# Plasma lipidome of Finnish children at genetic risk who did not develop celiac disease

Blood plasma was collected repeatedly, from infancy into childhood, from children in a Finnish birth cohort who carry genetic risk for type 1 diabetes and celiac disease. These children served as controls because they did not develop celiac disease during follow-up. Lipids were extracted with chloroform–methanol and profiled by liquid chromatography–mass spectrometry in positive ion mode. Each child's samples from several ages are combined, and the blood was drawn without fasting.

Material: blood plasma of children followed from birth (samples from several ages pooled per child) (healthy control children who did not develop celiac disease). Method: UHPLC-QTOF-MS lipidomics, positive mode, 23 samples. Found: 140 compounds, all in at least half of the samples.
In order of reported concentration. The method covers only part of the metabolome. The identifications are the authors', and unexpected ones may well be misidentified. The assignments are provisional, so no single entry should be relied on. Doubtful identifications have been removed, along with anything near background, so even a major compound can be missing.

| rank | molecule | found in |
| --- | --- | --- |
| 1 | CE 18:2 | 23/23 |
| 2 | TG 16:0_18:1_18:1 | 23/23 |
| 3 | TG 16:0_18:1_18:2 | 23/23 |
| 4 | PC 34:2 | 23/23 |
| 5 | TG 18:1_18:1_18:1 | 23/23 |
| 6 | PC 36:2 | 23/23 |
| 7 | TG 50:1 | 23/23 |
| 8 | TG 14:0_18:1_18:1 | 23/23 |
| 9 | PC 36:4 | 23/23 |
| 10 | TG 18:1_18:1_18:2 | 23/23 |
| 11 | TG 16:0_18:2_18:2 | 23/23 |
| 12 | CE 20:4 | 23/23 |
| 13 | PC 16:0_18:1 | 23/23 |
| 14 | PC 36:3 | 23/23 |
| 15 | TG 16:0_18:0_18:1 | 23/23 |
| 16 | TG 18:1_18:2_18:2 | 23/23 |
| 17 | TG 54:2 | 23/23 |
| 18 | PC 38:4 | 23/23 |
| 19 | TG 14:0_16:0_18:1 | 23/23 |
| 20 | CE 16:0 | 23/23 |
| 21 | TG 50:3 | 23/23 |
| 22 | PC 38:6 | 23/23 |
| 23 | TG 18:2_18:2_18:2 or TG 18:1_18:2_18:3 | 23/23 |
| 24 | TG 12:0_18:1_18:1 or TG 14:0_16:0_18:2 | 23/23 |
| 25 | SM 34:1;O2 | 23/23 |
| 26 | PC 38:5 | 23/23 |
| 27 | LPC 18:0 | 23/23 |
| 28 | PC 40:6 | 23/23 |
| 29 | TG 16:0_16:0_16:0 | 23/23 |
| 30 | TG 16:0_18:1_22:5 or TG 18:1_18:1_20:4 | 23/23 |
| 31 | PC 38:3 | 23/23 |
| 32 | PC O-36:4 | 23/23 |
| 33 | TG 16:0_18:2_22:5 | 23/23 |
| 34 | TG 16:0_18:2_18:3 | 23/23 |
| 35 | TG 50:0 | 23/23 |
| 36 | TG 51:2 | 23/23 |
| 37 | TG 54:7 | 23/23 |
| 38 | CE 20:5 | 19/23 |
| 39 | LPC 18:1 | 23/23 |
| 40 | LPC 18:2 | 23/23 |
| 41 | PI 18:0_20:4 | 23/23 |
| 42 | PE O-16:0/22:6 or PE P-18:0/20:5 | 23/23 |
| 43 | TG 48:3 | 23/23 |
| 44 | TG 14:0_18:2_18:2 | 23/23 |
| 45 | TG 56:4 | 23/23 |
| 46 | TG 54:1 | 23/23 |
| 47 | PC O-38:5 | 23/23 |
| 48 | TG 53:2 | 23/23 |
| 49 | TG 18:0_18:1_20:4 | 23/23 |
| 50 | TG 52:6 | 23/23 |
| 51 | TG 51:1 | 23/23 |
| 52 | TG 49:1 | 23/23 |
| 53 | PC O-36:3 | 23/23 |
| 54 | TG 58:6 | 23/23 |
| 55 | PC 32:1 | 23/23 |
| 56 | PC O-38:4 | 23/23 |
| 57 | TG 16:0_18:2_22:6 | 23/23 |
| 58 | TG 53:3 | 23/23 |
| 59 | TG 51:3 | 23/23 |
| 60 | TG 56:3 | 23/23 |
| 61 | SM 36:1;O2 | 23/23 |
| 62 | TG 18:1_18:1_22:6 | 23/23 |
| 63 | TG 49:2 | 23/23 |
| 64 | PC 36:5 | 23/23 |
| 65 | PC 40:4 | 23/23 |
| 66 | TG 52:0 | 23/23 |
| 67 | SM 18:1;O2/24:0 | 23/23 |
| 68 | PC 40:5 | 23/23 |
| 69 | TG 58:9 | 23/23 |
| 70 | PC 37:3 | 23/23 |
| 71 | PE 38:4 | 23/23 |
| 72 | PE O-38:5 or PE P-38:4 | 23/23 |
| 73 | TG 53:4 | 23/23 |
| 74 | TG 56:2 | 23/23 |
| 75 | TG 47:1 | 23/23 |
| 76 | PE P-18:0/22:6 | 23/23 |
| 77 | PE 38:6 | 23/23 |
| 78 | TG 49:0 | 23/23 |
| 79 | PC 35:2 | 23/23 |
| 80 | PC 34:3 | 23/23 |
| 81 | PC 40:7 | 23/23 |
| 82 | PC O-38:6 | 23/23 |
| 83 | PC O-36:5 | 23/23 |
| 84 | PE 36:4 | 23/23 |
| 85 | TG 47:0 | 23/23 |
| 86 | TG 50:5 | 23/23 |
| 87 | TG 51:4 | 23/23 |
| 88 | LPC 20:4 | 23/23 |
| 89 | TG 56:9 | 23/23 |
| 90 | SM 41:1;O2 | 23/23 |
| 91 | TG O-52:2 or TG P-52:1 | 22/23 |
| 92 | TG 49:3 | 23/23 |
| 93 | TG 45:0 | 22/23 |
| 94 | TG 47:2 | 23/23 |
| 95 | TG 53:5 | 23/23 |
| 96 | TG 55:5 | 23/23 |
| 97 | TG 18:0_18:0_18:0 | 22/23 |
| 98 | PC O-34:3 | 23/23 |
| 99 | PC 35:3 | 23/23 |
| 100 | SM 16:1;O2/18:1 or SM 18:2;O2/16:0 | 23/23 |
| 101 | SM 36:2;O2 | 23/23 |
| 102 | PC 37:5 | 23/23 |
| 103 | PC 16:0_16:0 | 23/23 |
| 104 | PC 38:2 | 23/23 |
| 105 | TG O-52:1 or TG P-52:0 | 18/23 |
| 106 | SM 32:1;O2 | 23/23 |
| 107 | PC 35:1 | 23/23 |
| 108 | PC O-34:2 | 23/23 |
| 109 | PC 30:0 | 23/23 |
| 110 | LPC 16:1 | 23/23 |
| 111 | SM 38:2;O2 | 23/23 |
| 112 | LPC O-16:0 | 23/23 |
| 113 | LPC 20:3 | 23/23 |
| 114 | LPC P-16:0 | 22/23 |
| 115 | PC 33:1 | 23/23 |
| 116 | PC O-32:0 | 23/23 |
| 117 | SM 33:1;O2 | 23/23 |
| 118 | LPC 22:6 | 23/23 |
| 119 | PC 32:2 | 23/23 |
| 120 | SM 42:2;O2 | 23/23 |
| 121 | TG 60:7 | 14/23 |
| 122 | SM 40:1;O2 | 23/23 |
| 123 | PC 39:6 | 23/23 |
| 124 | PC 37:4 | 23/23 |
| 125 | PC 37:2 | 23/23 |
| 126 | SM 36:0;O2 | 23/23 |
| 127 | PC O-40:6 | 23/23 |
| 128 | PC 33:0 | 23/23 |
| 129 | PC O-38:3 or PC P-38:2 | 23/23 |
| 130 | PC 35:4 | 23/23 |
| 131 | PC 31:0 | 23/23 |
| 132 | PC 40:8 | 23/23 |
| 133 | SM 18:2;O2/14:0 | 23/23 |
| 134 | SM 18:0;O2/14:0 | 21/23 |
| 135 | SM 18:1;O2/12:0 | 22/23 |
| 136 | PC 42:5 | 19/23 |
| 137 | SM 18:2;O2/18:1 | 22/23 |
| 138 | SM 38:1;O2 | 20/23 |
| 139 | PC O-16:0/18:1 | 23/23 |
| 140 | PC P-18:0/18:1 | 22/23 |

Cholesteryl linoleate and triacylglycerols built mainly from palmitate, oleate and linoleate lead the list, followed by phosphatidylcholines such as PC 34:2 and PC 36:2, the main phospholipids of plasma lipoprotein surfaces. Because samples were non-fasting and span early infancy, when diet shifts from breast milk to solid food, triacylglycerol levels in particular reflect recent meals and age. Only positive-mode ions were measured, so free fatty acids and several other anionic lipid classes are under-represented.